## Spleen metabolites of mice 6 h after intraperitoneal Vibrio parahaemolyticus infection, by GC-MS

Mice were infected intraperitoneally with 2 x 10^8 CFU of Vibrio parahaemolyticus, a marine bacterium that causes gastroenteritis and septicaemia, and their spleens were collected six hours later, before any symptoms appeared. Spleen extracts were derivatized by methoximation and silylation and analysed by gas chromatography–mass spectrometry, with compounds identified against a spectral library. The spleen filters blood and hosts many immune cells, making it an early site of the systemic response to infection.

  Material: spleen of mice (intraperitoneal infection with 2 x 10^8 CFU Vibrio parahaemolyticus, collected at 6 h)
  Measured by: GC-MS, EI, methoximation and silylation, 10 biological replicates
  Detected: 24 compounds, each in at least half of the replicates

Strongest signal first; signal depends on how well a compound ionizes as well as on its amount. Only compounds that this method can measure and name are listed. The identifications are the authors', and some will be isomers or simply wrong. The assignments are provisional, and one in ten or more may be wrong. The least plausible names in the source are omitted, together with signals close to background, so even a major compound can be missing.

1. Lactic acid
2. Cholesterol
3. Urea
4. Glycine
5. Proline
6. myo-Inositol
7. Phosphate
8. Aspartic acid
9. Glucose
10. Malic acid
11. Threonine
12. Arachidonic acid
13. Serine
14. Succinic acid
15. Citric acid
16. Isoleucine
17. Cysteine
18. Myristic acid
19. Linoleic acid
20. Inositol
21. Creatinine
22. Fructose
23. Tyrosine
24. Galactose

Lactic acid, cholesterol and urea give the strongest signals, followed by glycine, proline and myo-inositol. The TCA-cycle intermediates malate, succinate and citrate are detected, as is arachidonic acid, a precursor of inflammatory eicosanoids. The spleen holds a lot of blood, so some metabolites, such as urea and glucose, partly reflect plasma.